Ethanolamine plasmalogen species in uninfected human MRC-5 lung fibroblasts

Human MRC-5 lung fibroblasts carrying a non-targeting control guide were kept in serum-free medium for 24 hours and left uninfected. Their lipids were extracted and a targeted LC-MS/MS method measured a panel of ethanolamine plasmalogens (PE P-). These are ether phospholipids with a vinyl-ether chain at sn-1, and their synthesis begins in peroxisomes.

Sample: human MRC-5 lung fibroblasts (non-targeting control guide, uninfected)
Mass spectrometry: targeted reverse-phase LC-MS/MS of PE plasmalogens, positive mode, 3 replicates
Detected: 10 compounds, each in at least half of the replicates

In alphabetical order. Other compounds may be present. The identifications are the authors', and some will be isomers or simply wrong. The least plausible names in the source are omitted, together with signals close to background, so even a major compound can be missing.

PE P-16:0/18:1; PE P-16:0/20:4; PE P-16:0/22:6; PE P-18:0/18:1; PE P-18:0/20:4; PE P-18:0/22:4; PE P-18:0/22:5; PE P-18:0/22:6; PE P-18:1/18:1; PE P-18:1/20:4.

Each species pairs a 16:0, 18:0 or 18:1 vinyl-ether chain at sn-1 with an oleoyl or polyunsaturated acyl chain at sn-2, such as arachidonate or docosahexaenoate. This is the usual architecture of mammalian ethanolamine plasmalogens.